Polar metabolite changes in human Hep-G2 cells after menadione

Hep-G2 hepatoblastoma cells were exposed for 2 h to menadione (vitamin K3) at a subtoxic concentration, or to DMSO vehicle. Menadione is a naphthoquinone that redox cycles to produce superoxide and can also bind glutathione directly. Polar metabolites were measured by negative-mode HILIC LC-MS.

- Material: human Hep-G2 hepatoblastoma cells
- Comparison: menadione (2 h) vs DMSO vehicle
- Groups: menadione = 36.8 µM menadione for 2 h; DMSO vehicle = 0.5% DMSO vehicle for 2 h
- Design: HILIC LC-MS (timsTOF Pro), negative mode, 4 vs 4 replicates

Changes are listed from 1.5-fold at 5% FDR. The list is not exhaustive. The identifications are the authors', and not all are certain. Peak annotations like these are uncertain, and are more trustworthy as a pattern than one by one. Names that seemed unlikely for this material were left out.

Of 13 compounds tested, none was higher and 6 lower in “menadione” than in “DMSO vehicle”.

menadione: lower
UDP-glucose: 4.9x, q=1e-05; Glutathione disulfide: 2.9x, q=0.006; UDP-glucuronic acid: 2.9x, q=5e-05; UMP: 2.3x, q=0.002; UDP-N-acetylglucosamine: 1.8x, q=0.002; gamma-Glu-Glu: 1.6x, q=0.02.

Every significant change is a decrease: UDP-glucose falls most, followed by glutathione disulfide, UDP-glucuronic acid and UMP.